**Phosphocreatine**

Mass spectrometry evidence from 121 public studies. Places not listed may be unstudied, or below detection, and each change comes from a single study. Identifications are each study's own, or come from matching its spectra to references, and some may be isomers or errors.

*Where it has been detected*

* blood (Homo sapiens): 7 studies
* blood serum (Mus musculus): 6 studies
* bone marrow-derived macrophages (Mus musculus): 5 studies
* blood plasma (Mus musculus): 4 studies
* HepG2 cells (Homo sapiens): 3 studies
* blood plasma (Homo sapiens): 3 studies
* red blood cells (Homo sapiens): 3 studies
* bone marrow-derived dendritic cells (Mus musculus): 3 studies
* liver (Mus musculus): 3 studies
* liver (Rattus norvegicus): 3 studies
* U2OS cells (Homo sapiens): 2 studies
* breast milk (Homo sapiens): 2 studies
* hippocampus (Mus musculus): 2 studies
* heart (Mus musculus): 2 studies
* tumor-associated macrophages (Mus musculus): 2 studies
* gastrocnemius muscle (Mus musculus): 2 studies
* cerebral cortex (Mus musculus): 2 studies
* brain (Mus musculus): 2 studies
* skin (Ahaetulla prasina): 1 study
* milk (Ailuropoda melanoleuca): 1 study
* jejunum (Bos grunniens): 1 study
* jejunum (Bos grunniens with Escherichia coli): 1 study
* jejunum (Bos grunniens with Escherichia coli with Pediococcus pentosaceus): 1 study
* testis (Capra hircus): 1 study
* ovary (Capra hircus): 1 study
* uterus (Capra hircus): 1 study
* CHO cells (Cricetulus griseus): 1 study
* lung (Gallus gallus): 1 study
* lung (Gallus gallus with Avian orthoavulavirus 1): 1 study
* SiHa cells (Homo sapiens): 1 study
* HEK293 cells (Homo sapiens): 1 study
* liver (Homo sapiens): 1 study
* HONE-1 cells (Homo sapiens): 1 study
* HAP1 cells (Homo sapiens): 1 study
* brain organoids (Homo sapiens): 1 study
* H1792 cells (Homo sapiens): 1 study
* colostrum (Homo sapiens): 1 study
* CD14+ monocytes (Homo sapiens): 1 study
* skin fibroblasts (Homo sapiens): 1 study
* A549 cells (Homo sapiens): 1 study
* A549 cells (Homo sapiens with Alphainfluenzavirus influenzae): 1 study
* glioma cells (Homo sapiens): 1 study
* definitive endoderm (Homo sapiens): 1 study
* SH-SY5Y cells (Homo sapiens): 1 study
* AGS cells (Homo sapiens with Helicobacter pylori): 1 study
* AGS cells (Homo sapiens with Helicobacter pylori with Latilactobacillus sakei): 1 study
* AGS cells (Homo sapiens): 1 study
* A2780/DDP cells (Homo sapiens): 1 study
* saliva (Homo sapiens): 1 study
* PC-3M cells (Homo sapiens): 1 study
* skin (Homo sapiens): 1 study
* HEK293T cells (Homo sapiens): 1 study
* patient-derived xenograft tumor (Homo sapiens with Mus musculus): 1 study
* breast tumor (Homo sapiens): 1 study
* MIA PaCa-2 cells (Homo sapiens): 1 study
* SCC13 cells (Homo sapiens): 1 study
* MCF-7 cells (Homo sapiens): 1 study
* skeletal muscle (Homo sapiens): 1 study
* glioblastoma xenograft (Homo sapiens with Mus musculus): 1 study
* MDA-MB-231 cells (Homo sapiens): 1 study
* ascending aorta (Homo sapiens): 1 study
* colorectum (Homo sapiens): 1 study
* OVCAR-8 cells (Homo sapiens): 1 study
* pancreas (Homo sapiens): 1 study
* Panc 10.05 cells (Homo sapiens): 1 study
* bone marrow mesenchymal stromal cells (Mus musculus): 1 study
* glioblastoma (Mus musculus): 1 study
* chondrocytes (Mus musculus): 1 study
* blood (Mus musculus): 1 study
* dorsal skin (Mus musculus): 1 study
* C2C12 cells (Mus musculus): 1 study
* oral squamous cell carcinoma (Mus musculus): 1 study
* group 2 innate lymphoid cells (Mus musculus): 1 study
* hepatocellular carcinoma (Mus musculus): 1 study
* 4T1 tumor (Mus musculus): 1 study
* MC3T3-E1 cells (Mus musculus): 1 study
* liver tumor (Mus musculus): 1 study
* CD4+ T cells (Mus musculus): 1 study
* subcutaneous adipose tissue (Mus musculus): 1 study
* lung (Mus musculus): 1 study
* proximal tubular epithelial cells (Mus musculus): 1 study
* NIH-3T3 cells (Mus musculus): 1 study
* lens (Mus musculus): 1 study
* lens fiber cells (Mus musculus): 1 study
* epididymal white adipose tissue (Mus musculus): 1 study
* skeletal muscle (Mus musculus): 1 study
* visceral white adipose tissue (Mus musculus): 1 study
* prostate (Mus musculus): 1 study
* placenta (Mus musculus): 1 study
* quadriceps muscle (Mus musculus): 1 study
* entorhinal cortex (Mus musculus): 1 study
* primary visual cortex (Mus musculus): 1 study
* embryonic fibroblasts (Mus musculus): 1 study
* testis (Mus musculus): 1 study
* RAW264.7 cells (Mus musculus): 1 study
* striatum (Mus musculus): 1 study
* longissimus dorsi muscle (Oryctolagus cuniculus): 1 study
* abdominal aorta (Oryctolagus cuniculus): 1 study
* longissimus dorsi muscle (Ovis aries): 1 study
* blood serum (Rattus norvegicus): 1 study
* myocardium (Rattus norvegicus): 1 study
* left ventricle (Rattus norvegicus): 1 study
* INS-1 cells (Rattus norvegicus): 1 study
* NRK-49F cells (Rattus norvegicus): 1 study
* blood serum (Sus scrofa): 1 study
* oocytes (Sus scrofa): 1 study

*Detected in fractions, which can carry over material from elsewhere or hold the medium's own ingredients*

* End1/E6E7 cells, culture medium (Homo sapiens): 1 study
* End1/E6E7 cells, culture medium (Homo sapiens with Gardnerella vaginalis): 1 study
* End1/E6E7 cells, culture medium (Homo sapiens with Lactobacillus crispatus): 1 study
* VK2/E6E7 cells, culture medium (Homo sapiens): 1 study
* VK2/E6E7 cells, culture medium (Homo sapiens with Gardnerella vaginalis): 1 study
* VK2/E6E7 cells, culture medium (Homo sapiens with Lactobacillus crispatus): 1 study
* red blood cells, erythrocytes (Homo sapiens): 1 study

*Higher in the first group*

* thoracic aortic aneurysm vs non-diseased aorta [surgically resected human ascending aorta tissue]: 1.6× (n=21)
* Roundup 50 mg/kg/day glyphosate equivalent (90 days) vs untreated [blood serum of female Sprague-Dawley rats]: 2.3× (n=10)
* Charles River (hyperparasitemia-susceptible) vs Jackson (resistant) vendor mice [blood serum of 7-week-old female C57BL/6 mice]: 1.6× (n=6)
* Envigo (hyperparasitemia-susceptible) vs Jackson (resistant) vendor mice [blood serum of 7-week-old female C57BL/6 mice]: 1.9× (n=6)
* creatine supplementation vs none, both LPS-stimulated in dialyzed-serum medium [LPS-stimulated bone marrow-derived dendritic cells of mice]: 51× (n=3)
* IFN-γ (overnight) vs unstimulated [bone marrow-derived macrophages from male C57BL/6 mice, differentiated with L929-conditioned medium]: 1.5× (n=4)
* LPS (6 h) vs unstimulated [bone marrow-derived macrophages from male C57BL/6 mice, differentiated with L929-conditioned medium]: 1.9× (n=4)
* definitive endoderm vs pluripotent stem cells, wild type [definitive endoderm cells differentiated from human pluripotent stem cells vs human pluripotent stem cells]: 37× (n=8)
* Hi-MYC vs wild type, both on control diet [dorsolateral prostate lobes of 24-week-old FVB mice]: 4.1× (n=6)
* H. pylori PMSS1 infection vs uninfected [mouse RAW 264.7 macrophage cells]: 37× (n=4)
* acute wound edge day 7 vs day 1 [skin biopsies from the lower leg of older human adults]: 1.6× (n=13)
* chronic venous ulcer edge vs unwounded skin [skin biopsies from the lower leg of older human adults]: 2× (n=9)

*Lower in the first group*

* influenza A H1N1 (WSN) infection vs mock [human A549 lung adenocarcinoma cells]: 1.7× (n=6)
* creatine transporter knockout vs wild type, both LPS-stimulated in complete medium [LPS-stimulated bone marrow-derived dendritic cells of mice]: 9.5× (n=3)
* M-CSF vs GM-CSF differentiation (7 days) [bone marrow-derived macrophages of C57BL/6J mice]: 11× (n=6)
* 200 µM resveratrol (4 h) vs untreated [myotubes differentiated in culture from mouse C2C12 myoblasts]: 1.5× (n=3)
* phenanthrene-9,10-dione (2 h) vs DMSO vehicle [human Hep-G2 hepatoblastoma cells]: quantified only in DMSO vehicle (n=4)
* FCCP (2 h) vs DMSO vehicle [human Hep-G2 hepatoblastoma cells]: 17× (n=4)
* menadione (2 h) vs DMSO vehicle [human Hep-G2 hepatoblastoma cells]: quantified only in DMSO vehicle (n=4)
* antimycin A (2 h) vs DMSO vehicle [human Hep-G2 hepatoblastoma cells]: 13× (n=4)
* postnatal day 3 vs embryonic day 18 [lenses of wild-type C57BL/6J mice]: 5.4× (n=4)
* KMT9α siRNA knockdown vs control siRNA (72 h) [human PC-3M prostate cancer cells]: 4× (n=6)
* acute wound edge day 1 vs unwounded skin [skin biopsies from the lower leg of older human adults]: 2.3× (n=13)

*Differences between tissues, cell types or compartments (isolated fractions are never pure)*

* liver vs dorsal skin, both after ethanol alone [Mus musculus]: quantified only in ethanol vehicle (n=3)
* red blood cell fraction vs plasma [Homo sapiens]: 1.8× higher (n=4)